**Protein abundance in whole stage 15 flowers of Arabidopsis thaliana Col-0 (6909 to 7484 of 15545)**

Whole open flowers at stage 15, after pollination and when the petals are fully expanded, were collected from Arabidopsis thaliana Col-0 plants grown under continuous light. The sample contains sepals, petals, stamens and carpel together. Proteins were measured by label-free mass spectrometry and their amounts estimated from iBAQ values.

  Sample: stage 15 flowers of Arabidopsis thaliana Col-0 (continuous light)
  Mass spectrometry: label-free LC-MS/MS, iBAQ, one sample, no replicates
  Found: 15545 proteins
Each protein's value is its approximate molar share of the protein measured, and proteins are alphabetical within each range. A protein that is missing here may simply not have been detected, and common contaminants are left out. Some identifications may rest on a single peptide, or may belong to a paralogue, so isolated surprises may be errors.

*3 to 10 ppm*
4CL2 (4-coumarate--CoA ligase 2); 4CLL2 (4-coumarate--CoA ligase-like 2); AAE2 (Isovalerate--CoA ligase AAE2); AAE20 (Benzoate--CoA ligase, peroxisomal); ABA4 (Protein ABA DEFICIENT 4, chloroplastic); ABCB26 (ABC transporter B family member 26, chloroplastic); ABCB9 (ABC transporter B family member 9); ABCC10 (ABC transporter C family member 10); ABCG13 (ABC transporter G family member 13); ABCG31 (ABC transporter G family member 31); ABI1 (Protein phosphatase 2C 56); ACL5 (Thermospermine synthase ACAULIS5); ACR3 (ACT domain-containing protein ACR3); ADT5 (Arogenate dehydratase 5, chloroplastic); AGD10 (ADP-ribosylation factor GTPase-activating protein AGD10).
AHL7 (AT-hook motif nuclear-localized protein 7); AHL8 (AT-hook motif nuclear-localized protein 8); AIG2LD (AIG2-like protein D); ALA6 (Phospholipid-transporting ATPase 6); ALF4 (Aberrant root formation protein 4); ALG12 (Dol-P-Man:Man(7)GlcNAc(2)-PP-Dol alpha-1,6-mannosyltransferase); ANN3 (Annexin D3); AOX1A (Ubiquinol oxidase 1a, mitochondrial); APE1L (DNA-(apurinic or apyrimidinic site) endonuclease); ARL8C (ADP-ribosylation factor-like protein 8c); ARP (DNA-(apurinic or apyrimidinic site) endonuclease, chloroplastic); ARP6 (Actin-related protein 6); ASF1A (Probable histone chaperone ASF1A); ASK18 (SKP1-like protein 18); ASP4 (Aspartate aminotransferase, cytoplasmic isozyme 2).
At1g03120 (Late embryogenesis abundant protein 3); At1g03140 (Pre-mRNA-splicing factor 18); At1g04200 (Dymeclin); At1g06010 (Basic leucine zipper/W2 domain protein); At1g06060 (LisH and RanBPM domains containing protein); At1g06790 (DNA-directed RNA polymerase subunit); At1g07310 (Calcium-dependent lipid-binding (CaLB domain) family protein); At1g07450 (Tropinone reductase homolog At1g07450); At1g09500 (AT1G09500 protein); At1g10490 (RNA cytidine acetyltransferase 1); At1g11320 (GDSL esterase/lipase); At1g12330 (Cyclin-dependent kinase-like protein); At1g12460 (Probable LRR receptor-like serine/threonine-protein kinase At1g12460); At1g13190 (F3F19.21 protein); At1g14300 (Protein HGH1 homolog).
At1g15230 (Uncharacterized protein); At1g15280 (Uncharacterized protein At1g15280); At1g19860 (Zinc finger CCCH domain-containing protein 6); At1g19990 (Nucleolin); At1g20410 (tRNA pseudouridine(55) synthase); At1g23460 (endo-polygalacturonase); At1g23580 (DUF220 domain-containing protein); At1g23960 (UPF0725 protein At1g23960); At1g26170 (ARM repeat superfamily protein); At1g27150 (T7N9.21); At1g27435 (Uncharacterized protein); At1g28150 (UPF0426 protein At1g28150, chloroplastic); At1g30240 (Uncharacterized protein At1g30240); At1g30760 (Monolignol oxidoreductase AtBBE-like 13); At1g30890 (Integral membrane HRF1 family protein).
At1g31020 (Thioredoxin O2, mitochondrial); At1g32160 (At1g32160/F3C3_6); At1g32928 (Avr9/Cf-9 rapidly elicited protein); At1g48650 (DExH-box ATP-dependent RNA helicase DExH3); At1g50140 (P-loop containing nucleoside triphosphate hydrolases superfamily protein); At1g50575 ((thale cress) hypothetical protein); At1g54730 (Sugar transporter ERD6-like 5); At1g56140 (Probable LRR receptor-like serine/threonine-protein kinase At1g56140); At1g56440 (TPR5); At1g58060 (DExH-box ATP-dependent RNA helicase DExH7, chloroplastic); At1g58110 (Basic-leucine zipper (BZIP) transcription factor family protein); At1g58280 (Phosphoglycerate mutase-like protein 2); At1g61690 (At1g61690); AT1G61980; At1g63830 (PLAC8 family protein).
At1g64680 (At1g64680); At1g65230 (Transmembrane protein, putative (DUF2358)); At1g66520 (Methionyl-tRNA formyltransferase, mitochondrial); At1g67590 (Remorin C-terminal domain-containing protein); At1g68185 (Ubiquitin-like superfamily protein); At1g70180 (Sterile alpha motif (SAM) domain-containing protein); AT1G70200; AT1G70480; At1g71180 (Probable 3-hydroxyisobutyrate dehydrogenase-like 3, mitochondrial); At1g72090 (Threonylcarbamoyladenosine tRNA methylthiotransferase); At1g72500 (Inter alpha-trypsin inhibitor, heavy chain-like protein); At1g73650 (Steroid 5-alpha reductase C-terminal domain-containing protein); At1g74300 (Alpha/beta-Hydrolases superfamily protein); At1g75290 (NAD(P)-binding Rossmann-fold superfamily protein); At1g75790 (Sks18).
At1g76440 ((thale cress) hypothetical protein); At1g77122 (At1g77122); At1g77520 (At1g77520); At1g79540 (Pentatricopeptide repeat-containing protein At1g79540); At1g79820 (Probable plastidic glucose transporter 3); At2g01070 (Lung seven transmembrane receptor family protein); At2g02780 (Probable LRR receptor-like serine/threonine-protein kinase At2g02780); At2g03690 (Ubiquinone biosynthesis protein COQ4 homolog, mitochondrial); At2g05260 ((thale cress) hypothetical protein); At2g12400 (Uncharacterized protein At2g12400); At2g14378 (Prolamin-like domain-containing protein); At2g15240 (At2g15240/F15A23.2); At2g17972 (Expressed protein); At2g18850 (Uncharacterized protein At2g18850); At2g19490 (DNA repair protein recA homolog 3, mitochondrial).
At2g20550 (AT2G20550 protein); At2g20560 (J domain-containing protein); At2g21190 (ER lumen protein retaining receptor family protein); At2g21465 (Defensin-like protein 291); At2g22807 (Putative defensin-like protein 190); At2g25100 (Ribonuclease H2 subunit A); At2g32000 (DNA topoisomerase 3-beta); At2g33585 (Subtilisin-like protease); At2g33850 ((thale cress) hypothetical protein); At2g36630 (Sulfite exporter TauE/SafE family protein 4); AT2G39210; At2g40110 (Protein yippee-like); At2g43180 (Phosphoenolpyruvate carboxylase family protein); At2g43320 ((thale cress) hypothetical protein); At2g44360 (Ecotropic viral integration site protein).
At2g45260 (Myosin-4 protein (DUF641)); At2g46230 (At2g46230/T3F17.12); At2g46300 (Late embryogenesis abundant (LEA) hydroxyproline-rich glycoprotein family); At2g46560 (Uncharacterized protein At2g46560); At3g01630 (Uncharacterized protein At3g01630); At3g01790 (At1g01640); At3g02480 (Stress-induced protein KIN2-like); At3g04650 (AT3g04650/F7O18_13); At3g04710 ((thale cress) hypothetical protein); At3g06330 (RING/U-box superfamily protein); At3g07670 (Rubisco methyltransferase family protein); At3g07790 ((thale cress) hypothetical protein); At3g08890 (DUF538 family protein); At3g08980 (Mitochondrial inner membrane protease subunit 2); At3g10030 (UMP kinase).
At3g11420 (Uncharacterized protein); At3g11620 (Alpha/beta-Hydrolases superfamily protein); At3g11740 (Protein LURP-one-related 10); At3g13230 (At3g13230); AT3G13670; At3g13990 (GBF-interacting protein 1 N-terminal domain-containing protein); At3g14620 (Putative cytochrome P450); At3g15110 (At3g15110); At3g15800 (glucan endo-1,3-beta-D-glucosidase); At3g17365 (S-adenosyl-L-methionine-dependent methyltransferases superfamily protein); At3g18430 (Calcineurin b subunit (Protein phosphatase 2b regulatory subunit)-like protein); At3g18640 (Zinc finger CCCH domain-containing protein 38); At3g19230 (Malectin-like domain-containing protein); At3g19550 (Glutamate racemase); At3g19870 (AP-5 complex subunit beta-like protein).
At3g20720 (Amino-terminal region of chorein); At3g23530 (AT3g23510/MEE5_5); At3g24315 (Sec20 C-terminal domain-containing protein); At3g24490 (Uncharacterized protein At3g24490); At3g24570 (Peroxisomal membrane 22 kDa (Mpv17/PMP22) family protein); At3g25120 (At2g45250); At3g26360 (Ribosomal protein S21 family protein); At3g27700 (Zinc finger CCCH domain-containing protein 41); At3g28040 (Probably inactive leucine-rich repeat receptor-like protein kinase At3g28040); At3g29010 (BPL/LPL catalytic domain-containing protein); At3g29635 (Anthocyanin acyltransferase-like protein); At3g46630 (Uncharacterized protein); At3g47940 ((thale cress) hypothetical protein); At3g48440 (Zinc finger CCCH domain-containing protein 43); At3g48540 (dCMP deaminase).
At3g51510 ((thale cress) hypothetical protein); At3g51580 ((thale cress) hypothetical protein); At3g52050 (Uncharacterized protein At3g52050); At3g54826 (DNL-type domain-containing protein); At3g55252 (S-protein homolog); At3g56210 (ARM repeat superfamily protein); At3g57320 (Threonine-tRNA ligase 2); At3g57940 (RNA cytidine acetyltransferase 2); At3g59390 (SREBP regulating gene protein); At3g60415 (Phosphoglycerate mutase family protein); At3g60480 (StAR lipid transfer-like protein); At3g60910 (S-adenosyl-L-methionine-dependent methyltransferases superfamily protein); At3g61080 (Protein-ribulosamine 3-kinase, chloroplastic); At3g62710 (Uncharacterized protein); At4g01330 (non-specific serine/threonine protein kinase).
At4g02400 (U3 ribonucleoprotein (Utp) family protein); At4g05150 (Uncharacterized protein AT4g05150); At4g07390 (Mannose-P-dolichol utilization defect 1 protein homolog 2); At4g08230 (Glycine-rich protein); AT4G10030; At4g10360 (AT4G10360 protein); At4g11270 (Uncharacterized protein At4g11270); At4g12580 (At4g12580); At4g13500 (At4g13500); At4g14145 (At4g14145); At4g14600 (Bet1-like protein At4g14600); At4g15010 (AT4G15010 protein); AT4G16100; AT4G16200; At4g16580 (Probable protein phosphatase 2C 55).
At4g16695 (Transmembrane protein); At4g18372 (Small nuclear ribonucleoprotein family protein); At4g18593 (Probable inactive dual specificity protein phosphatase-like At4g18593); At4g21010 (Transcription initiation factor IIE subunit beta); At4g23330 (BLOC-1-related complex subunit 6 C-terminal helix domain-containing protein); At4g24880 (Snurportin-1); At4g24930 (Thylakoid lumenal 17.9 kDa protein, chloroplastic); AT4G25150; At4g26160 (Thioredoxin-like 2-1, chloroplastic); At4g26450 (Uncharacterized protein At4g26450); At4g26480 (KH domain-containing protein At4g26480); At4g27270 (Probable NAD(P)H dehydrogenase (quinone) FQR1-like 1); At4g27900 (CCT motif family protein); At4g30500 (Uncharacterized protein AT4g30500); At4g30620 (Nucleoid-associated protein At4g30620, chloroplastic).
At4g31250 (Probable LRR receptor-like serine/threonine-protein kinase At4g31250); At4g31930 (Mitochondrial glycoprotein family protein); At4g32920 (Uncharacterized protein AT4g32920); At4g33110 (S-adenosyl-L-methionine-dependent methyltransferases superfamily protein); At4g33490 (Eukaryotic aspartyl protease family protein); At4g34730 (Probable ribosome-binding factor A, chloroplastic); At4g35165 (Egg cell-secreted-like protein (DUF1278)); AT4G36980; At4g37840 (Probable hexokinase-like 2 protein); At4g38670 (Thaumatin-like protein); At4g40020 (Myosin heavy chain-related protein); At4g40100 (Putative GEM-like protein 3); At5g01260 (Carbohydrate-binding-like fold); At5g02230 (Haloacid dehalogenase-like hydrolase (HAD) superfamily protein); At5g02590 (Tetratricopeptide repeat (TPR)-like superfamily protein).
At5g04910 (DNA repair REX1-B protein); At5g05710 (PH domain-containing protein); At5g07590 (WD repeat-containing protein WRAP73); At5g07860 (HXXXD-type acyl-transferase family protein); At5g09890 (non-specific serine/threonine protein kinase); At5g09960 ((thale cress) hypothetical protein); At5g10900 (Serine/threonine-protein phosphatase 7 inactive homolog); At5g11640 (Thioredoxin superfamily protein); At5g12120 ((thale cress) hypothetical protein); At5g14210 (Protein kinase domain-containing protein); At5g14350 (Pentatricopeptide repeat (PPR) superfamily protein); At5g14710 ((thale cress) hypothetical protein); At5g16210 (AT5g16210/T21H19_130); At5g16810 (Protein kinase domain-containing protein); At5g16930 (AAA+ ATPase domain-containing protein).
At5g18250 (Transmembrane protein); At5g18460 (Neprosin PEP catalytic domain-containing protein); At5g18630 (Alpha/beta-Hydrolases superfamily protein); At5g19230 (Uncharacterized GPI-anchored protein At5g19230); At5g19590 ((thale cress) hypothetical protein); At5g19900 (PRLI-interacting factor A); At5g22100 (Probable RNA 3'-terminal phosphate cyclase-like protein); AT5G22970; At5g25270 (Ubiquitin-like superfamily protein); At5g25640 (Peptidase S54 rhomboid domain-containing protein); At5g26330 (At5g26330); At5g32450 (RRM domain-containing protein); At5g38360 (Uncharacterized protein At5g38360); At5g38900 (DSBA-like thioredoxin domain-containing protein); At5g40155 (Defensin-like protein 313).
AT5G41020; At5g41940 (Rab-GAP TBC domain-containing protein); At5g42320 (Zn-dependent exopeptidases superfamily protein); At5g44410 (Berberine bridge enzyme-like 27); At5g46200 (Neprosin PEP catalytic domain-containing protein); At5g46580 (Pentatricopeptide repeat-containing protein At5g46580, chloroplastic); At5g47330 (Uncharacterized protein); AT5G48240; AT5G50340; AT5G50650; AT5G51260; At5g52370 (28S ribosomal S34 protein); At5g54830 (Cytochrome b561, DM13 and DOMON domain-containing protein At5g54830); At5g55125 (Ribosomal protein L31); At5g55640 ((thale cress) hypothetical protein).
At5g57000 (Uncharacterized protein At5g57000); At5g58190 (YTH domain-containing family protein); At5g58300 (Probable inactive receptor kinase At5g58300); At5g58950 (At5g58950); AT5G59770; At5g61530 (Uncharacterized Rho GTPase-activating protein At5g61530); AT5G62030; At5g64730 (WD repeat domain-containing protein 83); At5g64850 ((thale cress) hypothetical protein); At5g65180 (AT5G65180 protein); At5g65205 (AT5g10050/T31P16_40); At5g65490 (Protein ecdysoneless homolog); At5g65685 (starch synthase); At5g65860 (Protein arginine N-methyltransferase 2); At5g66230 (Chalcone-flavonone isomerase family protein).
ATG4A (Cysteine protease ATG4a); ATG8G (Autophagy-related protein 8g); ATXR3 (Histone-lysine N-methyltransferase ATXR3); AUG4 (AUGMIN subunit 4); AUG5 (AUGMIN subunit 5); AVT6A (Amino acid transporter AVT6A); B''ALPHA (Serine/threonine protein phosphatase 2A regulatory subunit B''alpha); B3GALT7 (Beta-1,3-galactosyltransferase 7); BAGP1 (BAG-associated GRAM protein 1); BBR (E3 ubiquitin ligase BIG BROTHER-related); BCAT2 (Branched-chain-amino-acid aminotransferase 2, chloroplastic); BIR2 (Inactive LRR receptor-like serine/threonine-protein kinase BIR2); BLH1 (BEL1-like homeodomain protein 1); BOR4 (Boron transporter 4); BPE (Transcription factor BPE).
BPG2 (GTP-binding protein BRASSINAZOLE INSENSITIVE PALE GREEN 2, chloroplastic); BPM4 (BTB/POZ and MATH domain-containing protein 4); BUB3.3 (Mitotic checkpoint protein BUB3.3); bVPE (Vacuolar-processing enzyme beta-isozyme); BXL2 (Probable beta-D-xylosidase 2); BZIP30 (bZIP transcription factor 30); CAF1-10 (Probable CCR4-associated factor 1 homolog 10); CAR9 (Protein C2-DOMAIN ABA-RELATED 9); CAT8 (Cationic amino acid transporter 8, vacuolar); CBSCBSPB1 (CBS domain-containing protein CBSCBSPB1); CBSDUF2 (DUF21 domain-containing protein At4g14230); CBSDUF3 (DUF21 domain-containing protein At2g14520); CBSDUFCH2 (DUF21 domain-containing protein At1g55930, chloroplastic); CCR4-6 (Carbon catabolite repressor protein 4 homolog 6); CDKB1-1 (Cyclin-dependent kinase B1-1).
CDKB2-1 (Cyclin-dependent kinase B2-1); CDKD-2 (Cyclin-dependent kinase D-2); ChiC (Class V chitinase); CHMP1A (ESCRT-related protein CHMP1A); CID5 (Polyadenylate-binding protein-interacting protein 5); CID7 (Polyadenylate-binding protein-interacting protein 7); CIP111 (Calmodulin-interacting protein 111); CIPK23 (CBL-interacting serine/threonine-protein kinase 23); CKA1 (Casein kinase II subunit alpha-1); CKB3 (Casein kinase II subunit beta-3); CM2 (Chorismate mutase 2); CML41 (Probable calcium-binding protein CML41); COG0212 (5-formyltetrahydrofolate cyclo-ligase-like protein COG0212); COI1 (Coronatine-insensitive protein 1); COPT1 (Copper transporter 1).
COPT5 (Copper transporter 5); COX19-2; CPI1 (Cycloeucalenol cycloisomerase); CPK9 (Calcium-dependent protein kinase 9); CPL4 (RNA polymerase II C-terminal domain phosphatase-like 4); CRK10 (Cysteine-rich receptor-like protein kinase 10); CRK5 (CDPK-related kinase 5); CSLD5 (Cellulose synthase-like protein D5); CSTF77 (Cleavage stimulation factor subunit 77); CTU2 (Cytoplasmic tRNA 2-thiolation protein 2); CYP81D1 (Cytochrome P450 81D1); CYP95 (Peptidyl-prolyl cis-trans isomerase CYP95); CYS3 (Cysteine proteinase inhibitor 3); CYSTM12 (Protein CYSTEINE-RICH TRANSMEMBRANE MODULE 12); D6PKL1 (Serine/threonine-protein kinase D6PKL1).
DER2.2 (Derlin-2.2); DHFS (Dihydrofolate synthetase); DIN4 (2-oxoisovalerate dehydrogenase subunit beta 2, mitochondrial); DMT1 (DNA (cytosine-5)-methyltransferase 1); DOF3.1 (Dof zinc finger protein DOF3.1); EDA30 (Protein EMBRYO SAC DEVELOPMENT ARREST 30); ELC (Protein ELC); ELF5 (Protein EARLY FLOWERING 5); ELP5 (Elongator complex protein 5); EMS1 (Leucine-rich repeat receptor protein kinase EMS1); ERECTA (LRR receptor-like serine/threonine-protein kinase ERECTA); EREL1 (PX domain-containing protein EREL1); ERV1 (FAD-linked sulfhydryl oxidase ERV1); ESP3 (Pre-mRNA-splicing factor ATP-dependent RNA helicase DEAH1); ESP4.
EXO84C (Exocyst complex component EXO84C); EYA (Protein phosphatase EYA); FAD3 (Acyl-lipid omega-3 desaturase (cytochrome b5), endoplasmic reticulum); FDM4 (Factor of DNA methylation 4); FH10 (Formin-like protein 10); FH7 (Formin-like protein 7); FIGL1 (ATPase family AAA domain-containing protein FIGL1); FIP2 (FH protein interacting protein FIP2); FLA4 (Fasciclin-like arabinogalactan protein 4); FMOGS-OX4 (Flavin-containing monooxygenase FMO GS-OX4); FTA (Protein farnesyltransferase/geranylgeranyltransferase type-1 subunit alpha); FUT13 (Alpha-(1,4)-fucosyltransferase); GAUT3 (Probable galacturonosyltransferase 3); GH3.3 (Indole-3-acetic acid-amido synthetase GH3.3); GLE1 (mRNA export factor GLE1).
GMT1 (Glycosylinositol phosphorylceramide mannosyl transferase 1); GPAT9 (Glycerol-3-phosphate acyltransferase 9); GRIK1 (Serine/threonine-protein kinase GRIK1); GRXS2 (Monothiol glutaredoxin-S2); GSTF12 (Glutathione S-transferase F12); GT11 (Probable xyloglucan galactosyltransferase GT11); GT6 (Glycosyltransferase 6); GTE7 (Transcription factor GTE7); HAB1 (Protein phosphatase 2C 16); HHP4 (Heptahelical transmembrane protein 4); HIC (3-ketoacyl-CoA synthase 13); HIPL2 (HIPL2 protein); HRD1B (ERAD-associated E3 ubiquitin-protein ligase HRD1B); HSP21.7 (21.7 kDa class VI heat shock protein); HSP70-8 (Heat shock 70 kDa protein 8).
HST1 (Protein HASTY 1); HVA22C (HVA22-like protein c); HVA22I (HVA22-like protein i); ICR1 (Interactor of constitutive active ROPs 1); ICU11 (2-oxoglutarate and iron-dependent oxygenase domain-containing protein ICU11); ILL6 (IAA-amino acid hydrolase ILR1-like 6); ING2 (PHD finger protein ING2); INVA (Alkaline/neutral invertase A, mitochondrial); IQD29 (Protein IQ-DOMAIN 29); IRX14 (Beta-1,4-xylosyltransferase IRX14); JMJ21 (Lysine-specific demethylase JMJ21); KAS (3-oxoacyl-[acyl-carrier-protein] synthase, mitochondrial); KCS11 (3-ketoacyl-CoA synthase 11); KEA3 (K(+) efflux antiporter 3, chloroplastic); LAC17 (Laccase-17).
LAF3 (Protein LONG AFTER FAR-RED 3); LARP1B (La-related protein 1B); LCAT1 (Lecithin-cholesterol acyltransferase-like 1); LCR19 (Defensin-like protein 183); LHP1 (Chromo domain-containing protein LHP1); LPA1 (Protein LOW PSII ACCUMULATION 1, chloroplastic); LSG1-1 (GTPase LSG1-1); LTD (Protein LHCP TRANSLOCATION DEFECT); LTPG14 (Non-specific lipid transfer protein GPI-anchored 14); LUP2 (Amyrin synthase LUP2); MAP70.2 (Microtubule-associated protein 70-2); MAPDA (N6-mAMP deaminase); MBD2 (Methyl-CpG-binding domain-containing protein 2); MCD1 (Protein MULTIPLE CHLOROPLAST DIVISION SITE 1); MCU2 (Calcium uniporter protein 2, mitochondrial).
MED10B (Mediator of RNA polymerase II transcription subunit 10b); MED14 (Mediator of RNA polymerase II transcription subunit 14); MED16 (Mediator of RNA polymerase II transcription subunit 16); MED23 (Mediator of RNA polymerase II transcription subunit 23); MED25 (Mediator of RNA polymerase II transcription subunit 25); MIK2 (MDIS1-interacting receptor like kinase 2); MPK7 (Mitogen-activated protein kinase 7); MRS2-2 (Magnesium transporter MRS2-2); MSH2 (DNA mismatch repair protein MSH2); MSL6 (Mechanosensitive ion channel protein 6); MT2A (Metallothionein-like protein 2A); MT3 (Metallothionein-like protein 3); MTA (N(6)-adenosine-methyltransferase MT-A70-like); MTB (N6-adenosine-methyltransferase non-catalytic subunit MTB); MTN2 (5'-methylthioadenosine/S-adenosylhomocysteine nucleosidase).
MTP12 (Metal tolerance protein 12); MUCI70 (Probable hexosyltransferase MUCI70); MUR3 (Xyloglucan galactosyltransferase MUR3); MUR4 (UDP-arabinose 4-epimerase 1); NAGS1 (Probable amino-acid acetyltransferase NAGS1, chloroplastic); NAT5 (Nucleobase-ascorbate transporter 5); NFD2 (Protein NUCLEAR FUSION DEFECTIVE 2); NFYB1 (Nuclear transcription factor Y subunit B-1); NIA1 (Nitrate reductase [NADH] 1); NIFU2 (NifU-like protein 2, chloroplastic); NOC2 (Nucleolar complex-associated protein 2); NRPE5A (DNA-directed RNA polymerase V subunit 5A); NUDT25 (Nudix hydrolase 25); NUP35 (Nuclear pore complex protein NUP35); OCT3 (Organic cation/carnitine transporter 3).
OFUT27 (O-fucosyltransferase 27); OFUT29 (O-fucosyltransferase 29); OFUT35 (O-fucosyltransferase 35); OFUT39 (O-fucosyltransferase 39); OPT4 (Oligopeptide transporter 4); OR (Protein ORANGE, chloroplastic); ORP1C (Oxysterol-binding protein-related protein 1C); ORP4B (Oxysterol-binding protein-related protein 4B); OSB3 (Protein OSB3, chloroplastic/mitochondrial); PAE10 (Pectin acetylesterase 10); PAE6 (Pectin acetylesterase 6); PAH1 (Phosphatidate phosphatase PAH1); PAH2 (Phosphatidate phosphatase PAH2); PAM68 (Protein PAM68, chloroplastic); PAP7 (Purple acid phosphatase 7).
PAT09 (Probable protein S-acyltransferase 9); PEX1 (Peroxisomal ATPase PEX1); PIF4 (Transcription factor PIF4); PIS1 (CDP-diacylglycerol--inositol 3-phosphatidyltransferase 1); PLA1 (Phospholipase A I); PME12 (Probable pectinesterase/pectinesterase inhibitor 12); PME2 (Pectinesterase 2); PME53 (Probable pectinesterase 53); PMEI3 (Pectinesterase inhibitor 3); PMP22 (Peroxisomal membrane protein PMP22); POB1 (BTB/POZ domain-containing protein POB1); POLA3; POT13 (Potassium transporter 13); POT7 (Potassium transporter 7); POX1 (Proline dehydrogenase 1, mitochondrial).
PP2C42 (Probable protein phosphatase 2C 42); PP2C64 (Probable protein phosphatase 2C 64); PREP2 (Presequence protease 2, chloroplastic/mitochondrial); PRS2 (Ribose-phosphate pyrophosphokinase 2, chloroplastic); PSY1R (Tyrosine-sulfated glycopeptide receptor 1); PTAC3; PUB13 (U-box domain-containing protein 13); PYG7 (Tetratricopeptide repeat domain-containing protein PYG7, chloroplastic); QS (Quinolinate synthase, chloroplastic); RABA1H (Ras-related protein RABA1h); RBL2 (RHOMBOID-like protein 2); RGLG1 (E3 ubiquitin-protein ligase RGLG1); RH10 (DEAD-box ATP-dependent RNA helicase 10); RH13 (DEAD-box ATP-dependent RNA helicase 13); RH18 (DEAD-box ATP-dependent RNA helicase 18).
RIC7; RLT2 (Homeobox-DDT domain protein RLT2); RNL (tRNA ligase 1); RNR2A (Ribonucleoside-diphosphate reductase small chain A); RPL12A (Large ribosomal subunit protein uL11z); RPL13AC (Large ribosomal subunit protein uL13x); rpl33 (Large ribosomal subunit protein bL33c); RPP2D (Large ribosomal subunit protein P2w); RRP44A (Exosome complex exonuclease RRP44 homolog A); RS31A (Serine/arginine-rich splicing factor RS31A); RVE4 (Protein REVEILLE 4); SAC1 (Phosphatidylinositol-3-phosphatase SAC1); SAP11 (Zinc finger AN1 and C2H2 domain-containing stress-associated protein 11); SBH1 (Sphinganine C4-monooxygenase 1); SBT4.12 (Subtilisin-like protease SBT4.12).
SCPL31 (Serine carboxypeptidase-like 31); SCPL43 (Serine carboxypeptidase-like 43); SDR3a (Short-chain dehydrogenase reductase 3a); SEC1A (Berberine bridge enzyme-like 1); SEC5B (Exocyst complex component SEC5B); SETH3 (Probable arabinose 5-phosphate isomerase); SGR6 (Protein SHOOT GRAVITROPISM 6); SIK1 (Serine/threonine-protein kinase 1); SK1 (Shikimate kinase 1, chloroplastic); SKOR (Potassium channel SKOR); SLK2 (Probable transcriptional regulator SLK2); SMC4 (Structural maintenance of chromosomes protein 4); SNL3 (Paired amphipathic helix protein Sin3-like 3); SOBIR1 (Leucine-rich repeat receptor-like serine/threonine/tyrosine-protein kinase SOBIR1); SOT15 (Cytosolic sulfotransferase 15).
SPH11 (S-protein homolog 11); SR1IP1 (BTB/POZ domain-containing protein SR1IP1); SRF8 (Protein STRUBBELIG-RECEPTOR FAMILY 8); SRFR1 (Suppressor of RPS4-RLD 1); SRK2I (Serine/threonine-protein kinase SRK2I); SSP5; STP7 (Sugar transport protein 7); SUF4 (Protein SUPPRESSOR OF FRI 4); SUVH9 (Histone-lysine N-methyltransferase family member SUVH9); SYP42 (Syntaxin-42); SYP81 (Syntaxin-81); TADA (tRNA(adenine(34)) deaminase, chloroplastic); TAF10 (Transcription initiation factor TFIID subunit 10); TAF12B (Transcription initiation factor TFIID subunit 12b); TAF14B (Transcription initiation factor TFIID subunit 14b).
TAF9 (Transcription initiation factor TFIID subunit 9); TAR4 (Tryptophan aminotransferase-related protein 4); TAT3 (Probable aminotransferase TAT3); TBL18 (Protein trichome birefringence-like 18); TBL37 (Protein trichome birefringence-like 37); TCP22 (Transcription factor TCP22); TCP7 (Transcription factor TCP7); TET3 (Tetraspanin-3); TFIIB2 (Transcription initiation factor IIB-2); THAL (Protein THALLO); TOM2AH3 (Tetraspanin-19); TPS11 (Probable alpha,alpha-trehalose-phosphate synthase [UDP-forming] 11); TPS18 (Terpenoid synthase 18); TRO (Protein TRAUCO); TUBA6 (Tubulin alpha-6 chain).
TUBG2 (Tubulin gamma-2 chain); UBA1B (UBP1-associated proteins 1B); UBC23 (Probable ubiquitin-conjugating enzyme E2 23); UGE2 (UDP-glucose 4-epimerase 2); UGT72D1 (UDP-glycosyltransferase 72D1); UGT76E12 (Flavonol 3-O-glucosyltransferase UGT76E12); UNE12 (Transcription factor UNE12); URGT2 (UDP-rhamnose/UDP-galactose transporter 2); VIR (Protein virilizer homolog); VPS15 (Serine/threonine-protein kinase VPS15); VPS32.1 (Vacuolar protein sorting-associated protein 32 homolog 1); VTE6 (Protein VTE6, chloroplastic); WDL2 (Protein WVD2-like 2); XPO1B (Protein EXPORTIN 1B); XRCC4 (DNA repair protein XRCC4).
XTH16 (Probable xyloglucan endotransglucosylase/hydrolase protein 16); XTH32 (Probable xyloglucan endotransglucosylase/hydrolase protein 32); XTH8 (Probable xyloglucan endotransglucosylase/hydrolase protein 8); XYN3 (Endo-1,4-beta-xylanase 3); ZIP11 (Zinc transporter 11); ZW10 (Centromere/kinetochore protein zw10 homolog).